**Metabolite changes when wild-type human pluripotent stem cells become definitive endoderm**

Wild-type human pluripotent stem cells were compared with definitive endoderm derived from them. Definitive endoderm is the first step toward gut, liver and pancreas lineages and is typically induced with high activin A in a medium different from the stem cell maintenance medium. Polar metabolites were measured by HILIC LC-MS against a standards library.

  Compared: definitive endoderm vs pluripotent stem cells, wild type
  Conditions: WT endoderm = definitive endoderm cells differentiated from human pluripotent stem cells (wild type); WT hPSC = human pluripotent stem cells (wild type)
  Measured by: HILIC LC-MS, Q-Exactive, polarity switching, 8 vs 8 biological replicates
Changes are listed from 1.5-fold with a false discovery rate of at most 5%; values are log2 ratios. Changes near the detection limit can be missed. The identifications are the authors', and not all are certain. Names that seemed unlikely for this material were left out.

Of 131 compounds tested, 33 were higher and 39 lower in “WT endoderm” than in “WT hPSC”.

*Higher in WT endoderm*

| Name | Log2 fold change | Same direction in |
| --- | --- | --- |
| Phosphoethanolamine | +6.2 | 8/8 |
| Phosphocreatine | +5.2 | 8/8 |
| Betaine | +3.4 | 8/8 |
| 2-Oxoglutaric acid | +2.6 | 8/8 |
| Pterin | +2.4 | 8/8 |
| ADP-ribose | +2.3 | 8/8 |
| Glutamine | +2.2 | 8/8 |
| NAD+ | +2.0 | 8/8 |
| Tryptophan | +2.0 | 8/8 |
| Deoxyuridine | +1.9 | 7/7 |
| Uridine | +1.8 | 7/7 |
| Ophthalmic acid | +1.7 | 8/8 |
| Creatine | +1.7 | 8/8 |
| Tyrosine | +1.6 | 8/8 |
| Valine | +1.4 | 8/8 |
| CDP-choline | +1.4 | 8/8 |
| Phenylalanine | +1.3 | 8/8 |
| Methyl-2-oxovaleric acid | +1.3 | 8/8 |
| myo-Inositol | +1.2 | 8/8 |
| N-Acetylmethionine | +1.2 | 8/8 |
| Leucine | +1.2 | 8/8 |
| Deoxycarnitine | +1.2 | 8/8 |
| Hydroxyproline | +1.1 | 8/8 |
| N-Acetylasparagine | +1.1 | 6/8 |
| Methionine | +1.0 | 8/8 |
| GDP-glucose | +1.0 | 8/8 |
| 3-Hydroxy-3-methylglutaric acid | +1.0 | 8/8 |
| dATP | +0.9 | 8/8 |
| Lysine | +0.9 | 8/8 |
| CAR 3:0 | +0.8 | 8/8 |
| Isoleucine | +0.7 | 8/8 |
| Gluconic acid | +0.7 | 8/8 |

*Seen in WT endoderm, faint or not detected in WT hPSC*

| Metabolite | Replicates detected |
| --- | --- |
| Orotic acid | 8/8 |

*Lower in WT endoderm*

| Compound | Log2 fold change | Same direction in |
| --- | --- | --- |
| Kynurenine | -5.5 | 8/8 |
| Imidazoleacetic acid | -4.4 | 8/8 |
| Taurine | -4.1 | 8/8 |
| Galactitol | -4.1 | 8/8 |
| Adenosine | -2.9 | 8/8 |
| Inosine | -2.8 | 8/8 |
| Erythritol | -2.8 | 4/4 |
| Guanosine | -2.7 | 8/8 |
| Adenylosuccinic acid | -2.4 | 8/8 |
| 4-Guanidinobutanoic acid | -2.3 | 8/8 |
| N-Acetylglutamic acid | -1.6 | 8/8 |
| Dihydroxyacetone phosphate | -1.6 | 8/8 |
| Xanthosine 5'-monophosphate | -1.6 | 8/8 |
| UDP-glucose | -1.6 | 8/8 |
| Hypoxanthine | -1.5 | 8/8 |
| GABA | -1.4 | 8/8 |
| Cytidine | -1.4 | 8/8 |
| GMP | -1.3 | 8/8 |
| Biotin | -1.3 | 8/8 |
| AMP | -1.3 | 8/8 |
| Threonine | -1.2 | 8/8 |
| S-Adenosylhomocysteine | -1.2 | 8/8 |
| NADH | -1.2 | 8/8 |
| Xanthine | -1.2 | 8/8 |
| Glucosamine 6-phosphate | -1.2 | 8/8 |
| UMP | -1.1 | 8/8 |
| Pantothenic acid | -1.0 | 8/8 |
| Guanine | -1.0 | 8/8 |
| NADPH | -0.9 | 8/8 |
| Cystathionine | -0.9 | 8/8 |
| Thiamine pyrophosphate | -0.9 | 8/8 |
| Coenzyme A | -0.8 | 8/8 |
| UDP-N-acetylgalactosamine | -0.8 | 8/8 |
| N-Acetylneuraminic acid | -0.8 | 8/8 |
| Pyridoxal | -0.7 | 8/8 |
| Hypotaurine | -0.6 | 8/8 |
| N-Acetylaspartic acid | -0.6 | 8/8 |
| CMP | -0.6 | 8/8 |
| dAMP | -0.6 | 8/8 |

Phosphoethanolamine and phosphocreatine rise most strongly in endoderm, together with betaine, 2-oxoglutaric acid, glutamine and NAD+. Kynurenine, imidazoleacetic acid, taurine and purine nucleosides such as adenosine, inosine and guanosine fall sharply. Because the two stages are grown in different media, part of the change in amino acids and other nutrients may reflect the medium rather than the cells themselves.